**Lipids in cardiotoxin-injured gastrocnemius muscle of Gsdme knockout versus wild-type mice (negative ion mode)**

Gasdermin E (GSDME) is a pore-forming protein that, once cleaved by caspase-3, permeabilizes cell membranes and drives pyroptosis, an inflammatory form of cell death. Pyroptosis usually aggravates tissue injury, but the study found the opposite in muscle: loss of Gsdme delayed repair and increased fat deposition in the injured muscle. The gastrocnemius muscle of male mice was injured by injecting cardiotoxin, a snake venom toxin that destroys myofibres and triggers regeneration. Fourteen days later, injured muscle from mice lacking Gsdme in all tissues was compared with that from wild-type mice. Lipids were profiled by untargeted reverse-phase LC-MS/MS in negative ion mode.

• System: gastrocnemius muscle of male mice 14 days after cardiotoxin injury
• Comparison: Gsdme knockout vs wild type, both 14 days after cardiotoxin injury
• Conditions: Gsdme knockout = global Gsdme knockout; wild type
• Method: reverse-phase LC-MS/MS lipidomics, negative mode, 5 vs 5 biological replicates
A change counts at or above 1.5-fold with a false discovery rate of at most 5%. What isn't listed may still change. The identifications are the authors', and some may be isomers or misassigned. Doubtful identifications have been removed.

Of 73 compounds tested, 1 was higher and none lower in “Gsdme knockout” than in “wild type”.

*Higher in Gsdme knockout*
FA 22:5: 2.4x, 5/5 agree.

Free docosapentaenoic acid (FA 22:5), a long-chain polyunsaturated fatty acid, is higher in the knockout. At this stage the injured muscle is a mix of regenerating fibres, immune cells and intramuscular fat, so a change in a lipid can reflect a shift in tissue composition rather than altered metabolism within myofibres.